Title: PC 34:2

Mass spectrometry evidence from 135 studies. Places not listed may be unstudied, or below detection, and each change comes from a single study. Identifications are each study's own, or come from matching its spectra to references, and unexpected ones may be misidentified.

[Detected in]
blood plasma (Homo sapiens)  12 studies
blood serum (Homo sapiens)  12 studies
blood serum (Mus musculus)  6 studies
liver (Mus musculus)  6 studies
feces (Mus musculus)  4 studies
heart (Mus musculus)  4 studies
feces (Homo sapiens)  2 studies
blood plasma (Macaca mulatta with Plasmodium knowlesi)  2 studies
gastrocnemius muscle (Mus musculus)  2 studies
blood plasma (Mus musculus)  2 studies
kidney (Mus musculus)  2 studies
blood serum (Rattus norvegicus)  2 studies
cultured cells (Saccharomyces cerevisiae)  2 studies
intestinal contents (Acrossocheilus fasciatus)  1 study
salivary gland (Aedes aegypti)  1 study
jejunal mucosa (Anas platyrhynchos)  1 study
skin (Anas platyrhynchos)  1 study
whole body (Anopheles coluzzii with Plasmodium falciparum)  1 study
liver (Aquarana catesbeiana)  1 study
seed (Arabidopsis thaliana)  1 study
root (Arabidopsis thaliana)  1 study
shoot (Arabidopsis thaliana)  1 study
seedling (Arabidopsis thaliana)  1 study
wing (Bombyx mori)  1 study
milk (Bos grunniens)  1 study
rumen fluid (Bos taurus)  1 study
milk (Bos taurus)  1 study
milk (Bubalus bubalis)  1 study
young adult (Caenorhabditis elegans)  1 study
adult (Caenorhabditis elegans)  1 study
copepodite (Calanus helgolandicus with Calanus finmarchicus)  1 study
milk (Camelus bactrianus)  1 study
blood serum (Canis lupus familiaris)  1 study
liver (Canis lupus familiaris)  1 study
lung (Canis lupus familiaris)  1 study
lung (Canis lupus familiaris with Toxocara canis)  1 study
milk (Capra hircus)  1 study
cultured cells (Chaetoceros tenuissimus)  1 study
seed (Chenopodium album)  1 study
seed (Chenopodium formosanum)  1 study
seed (Chenopodium quinoa)  1 study
head (Drosophila melanogaster)  1 study
whole adult fly (Drosophila melanogaster)  1 study
milk (Equus asinus)  1 study
milk (Equus caballus)  1 study
blood plasma (Gadus morhua)  1 study
peripheral blood mononuclear cells (Homo sapiens)  1 study
foreskin fibroblasts (Homo sapiens)  1 study
Huh7 cells (Homo sapiens)  1 study
carotid atherosclerotic plaque (Homo sapiens)  1 study
iPSC-derived neural cells (Homo sapiens)  1 study
MDA-MB-231 cells (Homo sapiens)  1 study
skeletal muscle (Homo sapiens)  1 study
heart left ventricle (Homo sapiens)  1 study
breast cancer cell lines (Homo sapiens)  1 study
neuroblastoma PDX-derived organoid cells (Homo sapiens)  1 study
skin fibroblasts (Homo sapiens)  1 study
urine (Homo sapiens)  1 study
kidney (Homo sapiens)  1 study
breast milk (Homo sapiens)  1 study
colorectal cancer organoids (Homo sapiens)  1 study
HEK293 cells (Homo sapiens)  1 study
blood plasma (Homo sapiens with Plasmodium falciparum)  1 study
milk (Homo sapiens)  1 study
esophageal squamous cell carcinoma cells (Homo sapiens)  1 study
OVCAR-8 cells (Homo sapiens)  1 study
monocyte-derived macrophages (Homo sapiens with Mycobacterium tuberculosis)  1 study
cultured cells (Komagataella phaffii)  1 study
promastigotes (Leishmania donovani)  1 study
blood plasma (Macaca fascicularis with Plasmodium knowlesi)  1 study
bone marrow plasma (Macaca fascicularis with Plasmodium knowlesi)  1 study
blood plasma (Macaca mulatta with Plasmodium coatneyi)  1 study
bone marrow plasma (Macaca mulatta with Plasmodium knowlesi)  1 study
hepatopancreas (Macrobrachium rosenbergii)  1 study
testis (Mus musculus)  1 study
bone marrow-derived dendritic cells (Mus musculus)  1 study
BV-2 cells (Mus musculus)  1 study
tear fluid (Mus musculus)  1 study
C2C12 cells (Mus musculus)  1 study
hepatocytes (Mus musculus)  1 study
colorectal tumor (Mus musculus)  1 study
brain (Mus musculus)  1 study
inner ear (Mus musculus)  1 study
CD8-positive T cells (Mus musculus)  1 study
brown adipose tissue (Mus musculus)  1 study
trigeminal nerve (Mus musculus)  1 study
cerebral cortex (Mus musculus)  1 study
colon contents (Mus musculus)  1 study
colon contents (Mus musculus with Trichinella spiralis)  1 study
alveolar macrophages (Mus musculus)  1 study
ovary (Mytilus edulis)  1 study
testis (Mytilus edulis)  1 study
skeletal muscle satellite cells (Ovis aries)  1 study
milk (Ovis aries)  1 study
blood plasma (Rattus norvegicus)  1 study
liver (Rattus norvegicus)  1 study
cultured cells (Schizosaccharomyces pombe)  1 study
leaf (Solanum lycopersicum)  1 study
fruit pericarp (Solanum lycopersicum)  1 study
blood serum (Sus scrofa)  1 study
biceps femoris muscle (Sus scrofa)  1 study
milk (Sus scrofa)  1 study
bloodstream form (Trypanosoma brucei)  1 study
leaf (Zea mays)  1 study
rhizosphere soil (microbial community with Solanum lycopersicum)  1 study
rhizosphere soil (microbial community with Solanum lycopersicum with Ralstonia solanacearum)  1 study
rhizosphere soil (microbial community with Carthamus tinctorius)  1 study
ocean water column (microbial community)  1 study

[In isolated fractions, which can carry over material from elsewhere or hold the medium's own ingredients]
liver, microsomes (Gadus morhua)  1 study
blood plasma, very-low-density lipoproteins (Homo sapiens)  1 study
bone marrow, blood plasma (Macaca mulatta with Plasmodium knowlesi)  1 study
BV-2 cells, culture medium (Mus musculus)  1 study
hepatocytes, lipid droplets (Mus musculus)  1 study
cultured cells, culture medium (Rhizopus microsporus)  1 study
SK-N-SH cells, virions (Tick-borne encephalitis virus with Homo sapiens)  1 study
cultured cells, culture medium (Trypanosoma congolense)  1 study
culture medium (Trypanosoma congolense)  1 study

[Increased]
mouse C2C12 cells; brown adipocyte-like differentiation (96 h) vs undifferentiated, wild type: 2.5-fold (n=3)

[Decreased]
mouse C2C12 cells; Scd1 knockout vs wild type, both differentiated for 96 h: 2-fold (n=3)
mouse C2C12 cells; Scd1 knockout vs wild type, both differentiated with 10 µM oleic acid: 1.9-fold (n=3)